# PC 32:1

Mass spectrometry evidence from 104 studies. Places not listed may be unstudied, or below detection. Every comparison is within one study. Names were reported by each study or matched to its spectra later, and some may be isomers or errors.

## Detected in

blood serum (Homo sapiens); 12 studies
blood plasma (Homo sapiens); 11 studies
liver (Mus musculus); 5 studies
heart (Mus musculus); 4 studies
shoot (Arabidopsis thaliana); 2 studies
Huh7 cells (Homo sapiens); 2 studies
blood plasma (Macaca mulatta with Plasmodium knowlesi); 2 studies
blood serum (Mus musculus); 2 studies
blood plasma (Mus musculus); 2 studies
cultured cells (Saccharomyces cerevisiae); 2 studies
whole body (Anopheles coluzzii with Plasmodium falciparum); 1 study
embryo (Anopheles gambiae); 1 study
root (Arabidopsis thaliana); 1 study
wing (Bombyx mori); 1 study
mammary epithelial cells (Bos taurus); 1 study
young adult (Caenorhabditis elegans); 1 study
adult (Caenorhabditis elegans); 1 study
copepodite (Calanus helgolandicus with Calanus finmarchicus); 1 study
lung (Canis lupus familiaris); 1 study
lung (Canis lupus familiaris with Toxocara canis); 1 study
seed (Chenopodium album); 1 study
seed (Chenopodium formosanum); 1 study
seed (Chenopodium quinoa); 1 study
head (Drosophila melanogaster); 1 study
whole adult fly (Drosophila melanogaster); 1 study
blood plasma (Gadus morhua); 1 study
peripheral blood mononuclear cells (Homo sapiens); 1 study
foreskin fibroblasts (Homo sapiens); 1 study
carotid atherosclerotic plaque (Homo sapiens); 1 study
iPSC-derived neural cells (Homo sapiens); 1 study
skeletal muscle (Homo sapiens); 1 study
heart left ventricle (Homo sapiens); 1 study
breast cancer cell lines (Homo sapiens); 1 study
neuroblastoma PDX-derived organoid cells (Homo sapiens); 1 study
HCT116 cells (Homo sapiens); 1 study
colon (Homo sapiens); 1 study
urine (Homo sapiens); 1 study
kidney (Homo sapiens); 1 study
breast milk (Homo sapiens); 1 study
colorectal cancer organoids (Homo sapiens); 1 study
HEK293 cells (Homo sapiens); 1 study
blood plasma (Homo sapiens with Plasmodium falciparum); 1 study
THP-1 macrophages (Homo sapiens); 1 study
esophageal squamous cell carcinoma cells (Homo sapiens); 1 study
OVCAR-8 cells (Homo sapiens); 1 study
corpus callosum (Homo sapiens); 1 study
monocyte-derived macrophages (Homo sapiens with Mycobacterium tuberculosis); 1 study
promastigotes (Leishmania donovani); 1 study
blood plasma (Macaca fascicularis with Plasmodium knowlesi); 1 study
bone marrow plasma (Macaca fascicularis with Plasmodium knowlesi); 1 study
blood plasma (Macaca mulatta with Plasmodium coatneyi); 1 study
bone marrow plasma (Macaca mulatta with Plasmodium knowlesi); 1 study
testis (Mus musculus); 1 study
gastrocnemius muscle (Mus musculus); 1 study
spleen B cells (Mus musculus); 1 study
tear fluid (Mus musculus); 1 study
C2C12 cells (Mus musculus); 1 study
hepatocytes (Mus musculus); 1 study
colon contents (Mus musculus); 1 study
colon contents (Mus musculus with Toxoplasma gondii); 1 study
brain (Mus musculus); 1 study
inner ear (Mus musculus); 1 study
CD8-positive T cells (Mus musculus); 1 study
brown adipose tissue (Mus musculus); 1 study
trigeminal nerve (Mus musculus); 1 study
cerebral cortex (Mus musculus); 1 study
alveolar macrophages (Mus musculus); 1 study
ovary (Mytilus edulis); 1 study
testis (Mytilus edulis); 1 study
longissimus dorsi muscle (Ovis aries); 1 study
blood plasma (Rattus norvegicus); 1 study
liver (Rattus norvegicus); 1 study
cultured cells (Schizosaccharomyces pombe); 1 study
leaf (Solanum lycopersicum); 1 study
fruit pericarp (Solanum lycopersicum); 1 study
blood serum (Sus scrofa); 1 study

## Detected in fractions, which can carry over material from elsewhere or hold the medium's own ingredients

liver, microsomes (Gadus morhua); 1 study
bone marrow, blood plasma (Macaca mulatta with Plasmodium knowlesi); 1 study
BV-2 cells, culture medium (Mus musculus); 1 study
hepatocytes, lipid droplets (Mus musculus); 1 study
SK-N-SH cells, virions (Tick-borne encephalitis virus with Homo sapiens); 1 study

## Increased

whole adult Caenorhabditis elegans; rifampicin plus psora-4 vs vehicle, wild-type N2: 1.6-fold (n=3)
human blood plasma; FH-deficient RCC vs no-tumor controls: 1.6-fold (n=10)
splenic CD8+ T cells from 8-week-old C57BL/6J mice, cultured in vitro; 12 h activation vs naive (0 h): 2.9-fold (n=3)
splenic CD8+ T cells from 8-week-old C57BL/6J mice, cultured in vitro; 24 h activation vs naive (0 h): 5.1-fold (n=3)
splenic CD8+ T cells from 8-week-old C57BL/6J mice, cultured in vitro; 48 h activation vs naive (0 h): 6.8-fold (n=3)
splenic CD8+ T cells from 8-week-old C57BL/6J mice, cultured in vitro; 96 h after activation vs naive (0 h): 9.1-fold (n=3)
left colon tissue from colorectal cancer patients; left-sided tubular adenocarcinoma vs matched normal colon: 2.4-fold (n=10)

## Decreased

human blood serum; chronic hepatitis B HBeAg-negative phase vs healthy: 1.6-fold (n=18)
SV40 large T-immortalized mouse embryonic fibroblasts; TOFA (8 h) vs DMSO: 1.7-fold (n=3)
SV40 large T-immortalized mouse embryonic fibroblasts; TOFA plus erastin vs erastin alone (8 h): 1.6-fold (n=3)
shoots of 14-day-old Arabidopsis thaliana seedlings grown in vitro; tunicamycin (100 ng/ml) vs DMSO, ire1a ire1b double mutant: 1.9-fold (n=6)

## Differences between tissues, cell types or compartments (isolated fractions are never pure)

Homo sapiens colon; right-sided vs left-sided tubular adenocarcinoma: 2.7-fold lower (n=10)